Title: PG 18:1_18:2

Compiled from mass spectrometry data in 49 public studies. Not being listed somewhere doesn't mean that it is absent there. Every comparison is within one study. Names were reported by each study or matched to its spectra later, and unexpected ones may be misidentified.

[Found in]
* heart (Mus musculus); 5 studies
* liver (Mus musculus); 3 studies
* cultured cells (Candida albicans); 2 studies
* cervicovaginal fluid (Homo sapiens); 2 studies
* blood serum (Mus musculus); 2 studies
* seed (Camellia weiningensis); 1 study
* liver (Canis lupus familiaris); 1 study
* lung (Canis lupus familiaris); 1 study
* lung (Canis lupus familiaris with Toxocara canis); 1 study
* whole adult (Drosophila melanogaster); 1 study
* jejunal contents (Gallus gallus); 1 study
* HCCLM3 cells (Homo sapiens); 1 study
* HEK293T cells (Homo sapiens); 1 study
* colorectal tumor (Homo sapiens); 1 study
* breast cancer xenograft (Homo sapiens with Mus musculus); 1 study
* breast cancer xenograft (Homo sapiens with Mus musculus with Gallus gallus); 1 study
* HCT116 cells (Homo sapiens); 1 study
* LIM1215 cells (Homo sapiens); 1 study
* NCI-H460 cells (Homo sapiens); 1 study
* N/TERT-1 cells (Homo sapiens); 1 study
* kidney (Homo sapiens); 1 study
* saliva (Homo sapiens); 1 study
* urine (Homo sapiens); 1 study
* meningioma (Homo sapiens); 1 study
* colon (Macaca fascicularis); 1 study
* embryonic fibroblasts (Mus musculus); 1 study
* EO771 cells (Mus musculus); 1 study
* cancer-associated adipocytes (Mus musculus); 1 study
* group 2 innate lymphoid cells (Mus musculus); 1 study
* bone marrow-derived osteoclasts (Mus musculus); 1 study
* skin wound (Mus musculus); 1 study
* skin (Mus musculus); 1 study
* inguinal white adipose tissue (Mus musculus); 1 study
* colon (Mus musculus); 1 study
* C2C12 cells (Mus musculus); 1 study
* visceral white adipose tissue (Mus musculus); 1 study
* bone marrow-derived megakaryocytes (Mus musculus); 1 study
* megakaryocytes (Mus musculus); 1 study
* macrophages (Mus musculus); 1 study
* colon contents (Mus musculus); 1 study
* colon contents (Mus musculus with Trichinella spiralis); 1 study
* alveolar macrophages (Mus musculus); 1 study
* backfat (Sus scrofa); 1 study
* blubber (Tursiops truncatus); 1 study

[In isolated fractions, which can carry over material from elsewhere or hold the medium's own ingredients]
* flight muscle, mitochondria (Drosophila melanogaster); 1 study
* Huh7 cells, Golgi apparatus (Homo sapiens); 1 study

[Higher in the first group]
* non-responder vs responder [serum of mice from a model of immunotherapy resistance in gastrointestinal cancer]: 1.8x (n=9)
* day 3 vs day 1 of megakaryocyte differentiation [megakaryocytes differentiated in culture with thrombopoietin from bone marrow cells of C57BL/6J mice]: 13x (n=3)
* day 7 vs day 1 of megakaryocyte differentiation [megakaryocytes differentiated in culture with thrombopoietin from bone marrow cells of C57BL/6J mice]: 11x (n=3)
* Darapladib vs no inhibitor, both during 5 days of RANKL-induced osteoclast differentiation [osteoclasts differentiated with RANKL from mouse bone marrow-derived macrophages]: 2.1x (n=5)
* chick CAM engraftment vs ex vivo slice culture, day 9 [human primary triple-negative breast cancer patient-derived xenograft tumour tissue]: 1.8x (n=3)
* pre-IBD (high-fat diet plus antibiotics) vs healthy control [colon tissue of mice]: 3.4x (n=6)
* Trichinella spiralis infection (8 dpi) vs uninfected [colon contents of male C57BL/6 mice]: 2.4x (n=6)
* four weeks of swimming exercise vs sedentary [heart tissue of C57BL/6J mice]: 1.5x (n=5)

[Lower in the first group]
* FSG67 vs DMSO vehicle, both 7 days with thrombopoietin [megakaryocytes from bone marrow of C57BL/6J mice]: 6.4x (n=3)
* Triacsin C vs DMSO vehicle, both 7 days with thrombopoietin [megakaryocytes from bone marrow of C57BL/6J mice]: 6.9x (n=3)
* high-fat diet vs standard diet, NQO1 transgenic [visceral white adipose tissue of adult male C57BL/6J mice]: 3.1x (n=5)